## Virus-associated glycosphingolipids in Emiliania huxleyi CCMP2090 cells during EhV-201 infection

The coccolithophore Emiliania huxleyi is a bloom-forming marine alga whose blooms are often ended by its lytic giant DNA virus, EhV. Cultures of the virus-susceptible strain CCMP2090 were inoculated with EhV-201 and collected by filtration three days later, while the cultures were lysing. Lipid extracts were screened by liquid chromatography–mass spectrometry for glycosphingolipids that serve as markers of uninfected, susceptible and virus-infected cell states.

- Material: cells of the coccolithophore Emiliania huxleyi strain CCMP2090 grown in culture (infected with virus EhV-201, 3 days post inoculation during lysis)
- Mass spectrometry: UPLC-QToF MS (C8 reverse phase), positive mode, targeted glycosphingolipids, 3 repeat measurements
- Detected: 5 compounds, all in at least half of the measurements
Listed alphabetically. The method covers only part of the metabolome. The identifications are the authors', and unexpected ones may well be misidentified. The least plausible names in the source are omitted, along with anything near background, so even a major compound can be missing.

- HexCer 17:0;O3/22:0;O
- HexCer 17:0;O3/22:1;O
- HexCer 17:0;O3/23:0;O
- HexCer 17:0;O3/24:0;O
- HexCer 17:0;O3/24:1;O

Every species listed is a hexosylceramide with a trihydroxylated C17 sphingoid base carrying a hydroxylated C22–C24 fatty acid. This is the structure of the virus-derived glycosphingolipids, which are made with a serine palmitoyltransferase encoded by the virus. The list comes from a targeted panel of these infection markers and does not describe the cells' whole lipid content. The three replicates are technical, so they do not capture variation between independent cultures.